== Anisakis pegreffii larval excretory-secretory metabolites at 25 °C versus 19 °C ==

Anisakis pegreffii third-stage larvae from European hake were kept in phosphate-buffered saline for 24 h at either 19 °C or 25 °C. Saline conditioned by the larvae was extracted and analysed by untargeted reversed-phase LC-MS in positive ion mode, with metabolites annotated putatively by accurate mass.

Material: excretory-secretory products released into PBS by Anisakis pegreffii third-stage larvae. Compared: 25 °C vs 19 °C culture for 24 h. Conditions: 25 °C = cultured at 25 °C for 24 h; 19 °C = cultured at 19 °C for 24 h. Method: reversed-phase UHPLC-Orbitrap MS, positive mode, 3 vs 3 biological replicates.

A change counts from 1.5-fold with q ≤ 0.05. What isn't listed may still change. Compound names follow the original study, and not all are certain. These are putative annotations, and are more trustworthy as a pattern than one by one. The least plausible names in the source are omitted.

Of 13 compounds tested, 1 was higher and none lower in “25 °C” than in “19 °C”.

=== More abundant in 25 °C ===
- Lysine | 5.3-fold, 3/3 agree, q=0.05

Lysine differed clearly, being higher in saline from the 25 °C cultures. The 25 °C replicates varied more among themselves than those at 19 °C. The cultures were drawn from one pool of larvae from two fish, so they repeat the culture rather than sample independent hosts.